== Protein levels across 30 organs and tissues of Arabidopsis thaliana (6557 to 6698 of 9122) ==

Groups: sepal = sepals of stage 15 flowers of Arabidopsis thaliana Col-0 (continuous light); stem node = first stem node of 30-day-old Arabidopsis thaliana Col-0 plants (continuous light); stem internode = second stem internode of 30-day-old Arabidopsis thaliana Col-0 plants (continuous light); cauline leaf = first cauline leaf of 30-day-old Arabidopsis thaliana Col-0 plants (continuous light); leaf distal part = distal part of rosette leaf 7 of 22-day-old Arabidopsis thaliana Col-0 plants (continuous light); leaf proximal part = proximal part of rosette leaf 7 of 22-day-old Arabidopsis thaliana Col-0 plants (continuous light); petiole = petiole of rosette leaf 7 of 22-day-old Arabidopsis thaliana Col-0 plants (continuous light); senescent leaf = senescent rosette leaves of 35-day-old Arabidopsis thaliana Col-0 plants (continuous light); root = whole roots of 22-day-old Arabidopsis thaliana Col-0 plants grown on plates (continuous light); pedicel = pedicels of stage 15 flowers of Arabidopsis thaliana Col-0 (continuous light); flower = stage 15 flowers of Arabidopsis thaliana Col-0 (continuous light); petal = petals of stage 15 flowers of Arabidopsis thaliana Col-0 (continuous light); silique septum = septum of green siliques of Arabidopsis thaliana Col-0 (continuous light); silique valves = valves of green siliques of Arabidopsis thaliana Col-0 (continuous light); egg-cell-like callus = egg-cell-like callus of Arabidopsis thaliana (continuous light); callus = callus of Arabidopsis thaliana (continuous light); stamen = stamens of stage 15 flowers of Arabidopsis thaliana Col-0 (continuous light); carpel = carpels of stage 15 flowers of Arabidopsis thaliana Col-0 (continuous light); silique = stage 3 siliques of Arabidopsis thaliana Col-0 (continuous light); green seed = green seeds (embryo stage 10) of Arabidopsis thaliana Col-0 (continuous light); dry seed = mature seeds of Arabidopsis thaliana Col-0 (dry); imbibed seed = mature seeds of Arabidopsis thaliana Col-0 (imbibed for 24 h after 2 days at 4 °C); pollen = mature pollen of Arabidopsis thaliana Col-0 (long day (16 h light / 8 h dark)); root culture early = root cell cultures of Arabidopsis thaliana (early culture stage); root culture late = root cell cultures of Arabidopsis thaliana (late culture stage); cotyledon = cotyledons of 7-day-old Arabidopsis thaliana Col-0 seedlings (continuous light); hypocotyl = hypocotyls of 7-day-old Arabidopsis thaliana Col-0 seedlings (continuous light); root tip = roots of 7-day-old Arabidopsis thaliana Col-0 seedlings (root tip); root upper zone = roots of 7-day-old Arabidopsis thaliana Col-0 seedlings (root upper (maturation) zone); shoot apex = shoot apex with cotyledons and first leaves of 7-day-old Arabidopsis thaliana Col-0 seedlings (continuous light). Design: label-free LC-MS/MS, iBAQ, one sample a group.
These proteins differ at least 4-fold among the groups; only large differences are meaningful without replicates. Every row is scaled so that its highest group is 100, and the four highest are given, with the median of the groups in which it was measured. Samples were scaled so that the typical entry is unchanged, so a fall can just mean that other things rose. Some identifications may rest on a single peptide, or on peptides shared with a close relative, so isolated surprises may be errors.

Gene name	Name	Levels
At4g16230	GDSL esterase/lipase At4g16230	imbibed seed (100), dry seed (37), silique septum (9), carpel (8), median of 26 (2)
PUR3	Phosphoribosylglycinamide formyltransferase, chloroplastic	leaf proximal part (100), imbibed seed (96), callus (69), cauline leaf (63), median of 30 (28)
TH2	Bifunctional TH2 protein, mitochondrial	pollen (100), leaf proximal part (84), cauline leaf (81), cotyledon (79), median of 30 (43)
At2g39750	Probable methyltransferase PMT11	pollen (100), green seed (44), petal (37), stamen (36), median of 30 (17)
At5g23840	MD-2-related lipid-recognition domain-containing protein	root upper zone (100), root (49), root tip (5), callus (4), median of 5 (5)
CHIB1	Acidic endochitinase	root culture late (100), stamen (91), egg-cell-like callus (77), pollen (65), median of 23 (6)
PABN3	Polyadenylate-binding protein 3	carpel (100), sepal (72), root culture early (52), dry seed (46), median of 30 (16)
At3g28760	3-dehydroquinate synthase	leaf proximal part (100), cotyledon (77), cauline leaf (76), leaf distal part (64), median of 30 (25)
PUB15	U-box domain-containing protein 15	pollen (100), leaf distal part (12), stamen (10), petiole (7), median of 18 (1)
KIN8B	Kinesin-like protein KIN-8B	silique valves (100), silique septum (15), stamen (12), sepal (7), median of 24 (<1)
ACD22.3	Alpha-crystallin domain-containing protein 22.3	pollen (100), carpel (31), silique (30), root culture early (27), median of 30 (8)
At3g03060	AAA+ ATPase domain-containing protein	root culture early (100), root culture late (90), pollen (90), egg-cell-like callus (88), median of 30 (17)
UGT79B8	UDP-glycosyltransferase 79B8	silique septum (100), root tip (51), root upper zone (45), root (38), median of 28 (3)
URGT2	UDP-rhamnose/UDP-galactose transporter 2	pollen (100), leaf proximal part (23), stamen (15), green seed (15), median of 29 (7)
At5g38840	FHA domain-containing protein	root culture early (100), root culture late (67), cotyledon (54), petal (51), median of 30 (31)
DREB2D	Dehydration-responsive element-binding protein 2D	dry seed (100), imbibed seed (75), green seed (4), stamen (<1), median of 6 (<1)
At3g55600	At3g55600	pollen (100), dry seed (76), imbibed seed (41), green seed (30), median of 30 (11)
At1g23180	ARM repeat superfamily protein	cotyledon (100), shoot apex (82), cauline leaf (76), leaf proximal part (72), median of 30 (26)
At2g39190	ABC1 atypical kinase-like domain-containing protein	leaf distal part (100), shoot apex (95), leaf proximal part (85), sepal (46), median of 29 (7)
At1g18610	Galactose oxidase/kelch repeat superfamily protein	pollen (100), callus (30), egg-cell-like callus (28), root culture early (25), median of 30 (8)
TRX7	Thioredoxin H7	silique septum (100), root tip (13), silique valves (12), root (6), median of 19 (2)
HAL3A	Phosphopantothenoylcysteine decarboxylase	root culture early (100), egg-cell-like callus (94), dry seed (63), callus (58), median of 30 (13)
LUH	Transcriptional corepressor LEUNIG_HOMOLOG	egg-cell-like callus (100), senescent leaf (82), carpel (76), silique septum (73), median of 30 (45)
GRV2	DnaJ homolog subfamily C GRV2	imbibed seed (100), dry seed (64), green seed (57), senescent leaf (57), median of 30 (35)
At4g01037	Protein WHAT'S THIS FACTOR 1 homolog, chloroplastic	shoot apex (100), cotyledon (83), leaf distal part (65), pedicel (42), median of 29 (9)
At2g32840	Proline-rich family protein	pollen (100), stamen (17), petiole (14), leaf proximal part (14), median of 26 (2)
At1g23700	Protein kinase superfamily protein	pollen (100), stamen (20), flower (4), leaf distal part (4), median of 25 (2)
At4g10330	(thale cress) hypothetical protein	imbibed seed (100), green seed (75), stem node (40), egg-cell-like callus (36), median of 29 (18)
At1g75090	(thale cress) hypothetical protein	dry seed (100), green seed (66), imbibed seed (43), root upper zone (4), median of 24 (<1)
At3g13060	YTH domain-containing family protein	callus (100), root upper zone (91), root tip (87), root (84), median of 30 (42)
At3g51330	Eukaryotic aspartyl protease family protein	root (100), root upper zone (95), root tip (70), cauline leaf (28), median of 22 (1)
At2g39630	Nucleotide-diphospho-sugar transferases superfamily protein	stem node (100), pollen (42), root tip (42), sepal (37), median of 30 (29)
At4g10430	TMPIT-like protein	dry seed (100), imbibed seed (51), pollen (39), sepal (27), median of 30 (8)
At5g55640	(thale cress) hypothetical protein	dry seed (100), pollen (50), green seed (32), imbibed seed (29), median of 30 (5)
AT4G21445		leaf proximal part (100), leaf distal part (61), cotyledon (48), sepal (46), median of 22 (13)
RPN8B	26S proteasome non-ATPase regulatory subunit 7 homolog B	root culture late (100), egg-cell-like callus (99), root culture early (91), callus (51), median of 30 (24)
At3g27500	Cysteine/Histidine-rich C1 domain family protein	root tip (100), petiole (84), stem internode (73), root (62), median of 28 (27)
At1g15230	Uncharacterized protein	dry seed (100), imbibed seed (70), egg-cell-like callus (36), callus (32), median of 30 (9)
ECA2	Calcium-transporting ATPase 2, endoplasmic reticulum-type	sepal (100), root culture early (87), senescent leaf (80), green seed (78), median of 30 (37)
At4g36680	Small ribosomal subunit protein mL103 (rPPR7)	root tip (100), root culture late (71), root culture early (65), carpel (63), median of 29 (22)
CEN	Protein CENTRORADIALIS-like	root tip (100), cauline leaf (20), dry seed (20), root (16), median of 23 (2)
At5g65540	Transcription initiation factor TFIID subunit	imbibed seed (100), egg-cell-like callus (17), callus (15), carpel (9), median of 30 (4)
At1g68650	GDT1-like protein 5	root culture early (100), root upper zone (93), sepal (42), root tip (33), median of 30 (13)
At4g38410	At4g38410	callus (100), hypocotyl (88), root (69), green seed (27), median of 23 (2)
ASB1	Anthranilate synthase beta subunit 1, chloroplastic	callus (100), senescent leaf (67), cotyledon (66), pollen (64), median of 30 (38)
ETO1	Ethylene-overproduction protein 1	pollen (100), stamen (11), flower (3), petal (2), median of 29 (<1)
SPPL5	Signal peptide peptidase-like 5	pollen (100), stamen (26), flower (3), petal (2), median of 8 (1)
HT1	Serine/threonine/tyrosine-protein kinase HT1	dry seed (100), green seed (12), imbibed seed (10), carpel (3), median of 15 (<1)
AT1G70200		shoot apex (100), cotyledon (73), leaf proximal part (52), leaf distal part (44), median of 30 (6)
COI1	Coronatine-insensitive protein 1	cauline leaf (100), silique valves (65), root culture late (63), cotyledon (52), median of 30 (24)
At5g07910	Leucine-rich repeat (LRR) family protein	stem internode (100), leaf proximal part (97), cauline leaf (94), silique valves (87), median of 30 (35)
At1g03920	non-specific serine/threonine protein kinase	pollen (100), stamen (13), cauline leaf (2), green seed (2), median of 26 (<1)
NOC3	Nucleolar complex-associated protein 3	root culture early (100), root culture late (87), root (33), senescent leaf (29), median of 30 (9)
At5g61450	P-loop containing nucleoside triphosphate hydrolases superfamily protein	pollen (100), imbibed seed (35), stamen (32), green seed (32), median of 30 (13)
At2g01600	Putative clathrin assembly protein At2g01600	silique septum (100), silique valves (88), stem node (88), egg-cell-like callus (85), median of 30 (49)
OEP21B	Outer envelope pore protein 21B, chloroplastic	root culture late (100), cauline leaf (90), cotyledon (89), shoot apex (87), median of 30 (39)
At2g33630	3-beta hydroxysteroid dehydrogenase/isomerase domain-containing protein	root upper zone (100), root (62), root tip (56), petiole (48), median of 30 (28)
AAP1	Amino acid permease 1	sepal (100), silique valves (57), imbibed seed (47), flower (47), median of 29 (29)
RABA5A	Ras-related protein RABA5a	pollen (100), cauline leaf (51), stamen (47), stem internode (43), median of 30 (29)
VPS54	Vacuolar protein sorting-associated protein 54, chloroplastic	pollen (100), stamen (47), green seed (42), stem node (39), median of 30 (27)
HY5	Transcription factor HY5	root culture late (100), callus (75), petal (66), root tip (63), median of 30 (19)
SIS		imbibed seed (100), sepal (13), dry seed (13), silique valves (11), median of 20 (2)
RAP2-1	Ethylene-responsive transcription factor RAP2-1	dry seed (100), imbibed seed (43), cotyledon (15), petal (8), median of 13 (2)
NOF1	Protein NUCLEOLAR FACTOR 1	root culture early (100), root culture late (43), callus (34), egg-cell-like callus (25), median of 30 (4)
DOF4.1	Dof zinc finger protein DOF4.1	root culture late (100), callus (41), root culture early (39), root upper zone (13), median of 28 (1)
LPPE1	Lipid phosphate phosphatase epsilon 1, chloroplastic	leaf proximal part (100), cauline leaf (41), imbibed seed (31), senescent leaf (27), median of 27 (6)
STP12	Sugar transport protein 12	silique (100), carpel (68), flower (40), green seed (15), median of 19 (1)
AHL10	AT-hook motif nuclear-localized protein 10	carpel (100), root culture early (97), silique septum (88), root culture late (86), median of 30 (27)
At1g34270	Exostosin family protein	pollen (100), dry seed (18), stamen (9), root upper zone (9), median of 29 (3)
CERK1	Chitin elicitor receptor kinase 1	stem node (100), senescent leaf (45), sepal (43), silique valves (43), median of 30 (22)
UBP24	Ubiquitin carboxyl-terminal hydrolase 24	root culture early (100), egg-cell-like callus (56), carpel (54), pollen (50), median of 30 (34)
FTSH12	ATP-dependent zinc metalloprotease FTSH 12, chloroplastic	cotyledon (100), shoot apex (95), leaf proximal part (74), leaf distal part (71), median of 30 (24)
At5g04060	Probable methyltransferase PMT7	pollen (100), stamen (34), flower (29), pedicel (28), median of 30 (17)
MOS4	Pre-mRNA-splicing factor SPF27 homolog	silique (100), carpel (73), dry seed (57), root culture late (57), median of 30 (26)
At4g08280	Glutaredoxin-like protein	imbibed seed (100), shoot apex (92), cotyledon (86), cauline leaf (60), median of 30 (28)
ERF1-3	Eukaryotic peptide chain release factor subunit 1-3	imbibed seed (100), dry seed (99), pollen (83), egg-cell-like callus (64), median of 30 (38)
FTSH10	ATP-dependent zinc metalloprotease FTSH 10, mitochondrial	pollen (100), root culture early (57), root culture late (48), dry seed (44), median of 30 (20)
PBL17	Probable serine/threonine-protein kinase PBL17	pollen (100), leaf proximal part (18), petiole (14), leaf distal part (14), median of 28 (3)
At5g54000	2-oxoglutarate (2OG) and Fe(II)-dependent oxygenase superfamily protein	dry seed (100), imbibed seed (91), leaf proximal part (5), senescent leaf (3), median of 22 (1)
OBGL	GTP-binding protein OBGC, chloroplastic	shoot apex (100), cotyledon (52), leaf distal part (39), silique (29), median of 29 (2)
DCL	Protein DCL homolog, chloroplastic	cotyledon (100), shoot apex (69), leaf distal part (53), leaf proximal part (46), median of 28 (5)
At5g62210	Embryo-specific protein 3	carpel (100), green seed (57), silique (43), flower (43), median of 18 (11)
At3g60510	3-hydroxyisobutyryl-CoA hydrolase-like protein 1, mitochondrial	pollen (100), egg-cell-like callus (52), stamen (39), green seed (35), median of 30 (19)
MAEA	Protein MAEA homolog	sepal (100), pollen (100), egg-cell-like callus (73), green seed (64), median of 30 (48)
TPS11	Probable alpha,alpha-trehalose-phosphate synthase [UDP-forming] 11	egg-cell-like callus (100), dry seed (80), imbibed seed (72), pollen (66), median of 30 (16)
GAMMACAL2	Gamma carbonic anhydrase-like 2, mitochondrial	pollen (100), stamen (96), root upper zone (74), senescent leaf (71), median of 30 (44)
RTNLB7	Reticulon-like protein B7	pollen (100), stamen (5), sepal (2), pedicel (1), median of 12 (<1)
At4g33550	At4g33550	silique septum (100), silique valves (7), hypocotyl (6), root upper zone (3), median of 14 (<1)
At2g13440	Glucose-inhibited division family A protein	leaf distal part (100), shoot apex (62), leaf proximal part (62), cotyledon (61), median of 30 (7)
AT5G02710		cotyledon (100), shoot apex (56), pedicel (50), leaf distal part (50), median of 28 (9)
CCC1	Cation-chloride cotransporter 1	pollen (100), stamen (33), stem node (25), stem internode (23), median of 30 (11)
At3g06410	Zinc finger CCCH domain-containing protein 34	silique septum (100), pollen (88), hypocotyl (54), senescent leaf (49), median of 30 (33)
GB1	Guanine nucleotide-binding protein subunit beta	silique valves (100), egg-cell-like callus (91), cauline leaf (89), callus (80), median of 30 (48)
At4g34500	Probable receptor-like serine/threonine-protein kinase At4g34500	cotyledon (100), leaf proximal part (81), leaf distal part (80), petiole (30), median of 27 (2)
AT4G02800		root culture early (100), root culture late (14), shoot apex (4), root tip (2), median of 21 (<1)
CPK24	Calcium-dependent protein kinase 24	leaf distal part (100), cauline leaf (55), pollen (24), stem internode (23), median of 25 (4)
CYP71A12	Cytochrome P450 71A12	root upper zone (100), senescent leaf (44), root (34), silique septum (11), median of 28 (<1)
ALF4	Aberrant root formation protein 4	root culture early (100), egg-cell-like callus (36), root culture late (30), leaf proximal part (22), median of 30 (10)
MBD6	Methyl-CpG-binding domain-containing protein 6	root culture late (100), silique valves (57), cauline leaf (54), petal (34), median of 29 (16)
At1g56420	(thale cress) hypothetical protein	stamen (100), root culture late (25), green seed (19), root culture early (17), median of 30 (6)
P23-2	Co-chaperone protein p23-2	egg-cell-like callus (100), imbibed seed (69), carpel (61), root culture early (47), median of 29 (18)
GSTU3	Glutathione S-transferase U3	senescent leaf (100), imbibed seed (74), dry seed (32), callus (31), median of 26 (7)
RPA3B	Replication protein A 14 kDa subunit B	root culture early (100), root culture late (61), silique (41), pollen (37), median of 28 (12)
AT4G17140		imbibed seed (100), dry seed (84), silique valves (57), stem internode (49), median of 30 (33)
PIRL4	Plant intracellular Ras-group-related LRR protein 4	petal (100), silique septum (86), egg-cell-like callus (78), cauline leaf (71), median of 30 (34)
At1g75290	NAD(P)-binding Rossmann-fold superfamily protein	pollen (100), petal (33), stamen (23), flower (11), median of 26 (2)
At1g30820	CTP synthase	flower (100), root upper zone (85), root tip (58), carpel (56), median of 30 (9)
At1g04960	F13M7.5 protein	petiole (100), imbibed seed (30), dry seed (14), green seed (3), median of 23 (<1)
At1g07210	Small ribosomal subunit protein bS18c	root tip (100), root culture early (89), egg-cell-like callus (68), callus (67), median of 30 (24)
At3g03340	Uncharacterized protein At3g03340	dry seed (100), imbibed seed (77), egg-cell-like callus (51), root culture late (34), median of 30 (22)
ATP6-2	ATP synthase subunit a-2	leaf proximal part (100), root (89), stem internode (64), root culture early (62), median of 30 (28)
At5g02280	Trafficking protein particle complex subunit	pollen (100), cotyledon (63), stem node (57), stamen (56), median of 29 (34)
At1g43860	At1g43860	root culture early (100), root tip (78), pollen (72), callus (47), median of 30 (26)
At4g12070	Uncharacterized protein At4g12070/F16J13_140	root culture late (100), silique septum (38), callus (36), senescent leaf (33), median of 30 (11)
ORP1C	Oxysterol-binding protein-related protein 1C	pollen (100), stamen (25), root tip (21), petal (17), median of 30 (8)
At2g26780	ARM repeat superfamily protein	root upper zone (100), pollen (46), egg-cell-like callus (44), root culture early (39), median of 30 (24)
At4g39840	Cell wall integrity/stress response component-like protein	pedicel (100), root culture early (55), leaf distal part (38), silique (37), median of 29 (11)
At5g57625	Pathogenesis-related protein 1	root upper zone (100), root (87), root tip (69), callus (20), median of 7 (20)
FIM1	Fimbrin-1	imbibed seed (100), dry seed (83), silique valves (47), green seed (45), median of 30 (9)
FEN1	Flap endonuclease 1	egg-cell-like callus (100), root culture early (89), root culture late (70), shoot apex (63), median of 30 (13)
DMP9	Protein DMP9	pollen (100), stamen (3), green seed (<1), root culture early (<1), median of 6 (<1)
AAH	Allantoate deiminase	green seed (100), silique valves (48), sepal (31), silique septum (29), median of 25 (3)
DDL	FHA domain-containing protein DDL	root culture late (100), root culture early (67), green seed (63), carpel (59), median of 30 (27)
At3g19370	(thale cress) hypothetical protein	stem internode (100), stem node (79), root (12), root tip (11), median of 30 (3)
AT3G52620		pollen (100), stamen (21), petal (7), flower (6), median of 6 (6)
CIPK23	CBL-interacting serine/threonine-protein kinase 23	cotyledon (100), root (43), root culture early (41), leaf proximal part (30), median of 30 (16)
NIC1	Nicotinamidase 1	root upper zone (100), imbibed seed (88), silique valves (83), dry seed (76), median of 30 (44)
RPS2D	Small ribosomal subunit protein uS5w	root culture early (100), pollen (75), root upper zone (61), root tip (56), median of 30 (18)
At4g29360	Glucan endo-1,3-beta-glucosidase 12	root culture late (100), carpel (85), root culture early (66), silique (61), median of 30 (40)
At3g13230	At3g13230	root culture early (100), root culture late (65), callus (38), shoot apex (30), median of 27 (12)
At1g29830	Uncharacterized protein	root upper zone (100), senescent leaf (50), root (45), silique (41), median of 26 (4)
At5g10060	Uncharacterized protein At5g10060	root culture early (100), root culture late (65), callus (40), silique (32), median of 30 (11)
At1g29530	At1g29530	cauline leaf (100), cotyledon (95), silique valves (67), shoot apex (62), median of 29 (27)
At1g26740	Large ribosomal subunit protein bL32m	root culture early (100), root upper zone (60), root tip (57), pedicel (50), median of 27 (19)
TGD3	Protein TRIGALACTOSYLDIACYLGLYCEROL 3, chloroplastic	cauline leaf (100), cotyledon (88), silique valves (83), leaf proximal part (76), median of 30 (30)
At2g03690	Ubiquinone biosynthesis protein COQ4 homolog, mitochondrial	dry seed (100), imbibed seed (66), egg-cell-like callus (45), callus (36), median of 30 (10)
XRN2	5'-3' exoribonuclease 2	stem node (100), root culture early (54), silique septum (30), root tip (28), median of 30 (5)
At5g14680	Adenine nucleotide alpha hydrolases-like superfamily protein	senescent leaf (100), root culture early (94), petiole (59), shoot apex (57), median of 29 (32)
RH13	DEAD-box ATP-dependent RNA helicase 13	root culture early (100), senescent leaf (46), egg-cell-like callus (43), pollen (39), median of 30 (6)
At1g14620	Large ribosomal subunit protein mL46	root culture early (100), root culture late (77), root tip (76), callus (56), median of 30 (21)
PTEN2B	Phosphatidylinositol 3,4,5-trisphosphate 3-phosphatase and protein-tyrosine-phosphatase PTEN2B	pollen (100), stamen (18), root culture early (6), pedicel (6), median of 30 (3)
AOX3	Ubiquinol oxidase 3, mitochondrial	senescent leaf (100), silique septum (12), silique valves (12), pollen (7), median of 18 (<1)